# 2-Hydroxymyristic acid

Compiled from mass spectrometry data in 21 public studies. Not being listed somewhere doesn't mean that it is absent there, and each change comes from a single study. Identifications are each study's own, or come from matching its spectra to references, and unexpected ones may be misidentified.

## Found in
- feces (Homo sapiens): 3 studies
- blood plasma (Homo sapiens): 2 studies
- cecal contents (Mus musculus): 2 studies
- feces (Felis catus): 1 study
- saliva (Homo sapiens): 1 study
- bronchial epithelial lining fluid (Homo sapiens): 1 study
- blood serum (Homo sapiens): 1 study
- PC-3M cells (Homo sapiens): 1 study
- skin (Homo sapiens): 1 study
- meconium (Homo sapiens): 1 study
- seed (Medicago truncatula): 1 study
- blood plasma (Mus musculus): 1 study
- liver (Mus musculus): 1 study
- blood serum (Mus musculus): 1 study
- cecal content (Rattus norvegicus): 1 study
- agricultural soil (microbial community): 1 study

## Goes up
- human PC-3M prostate cancer cells; KMT9α siRNA knockdown vs control siRNA (72 h): 1.7× (n=6)

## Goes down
- human blood serum; stage I clear cell RCC vs healthy controls: 2.7× (n=52)
- human blood serum; stage III clear cell RCC vs healthy controls: 3.6× (n=18)
- human blood serum; stage IV clear cell RCC vs healthy controls: 6× (n=24)
- human blood serum; chromophobe RCC vs healthy controls: 3.6× (n=16)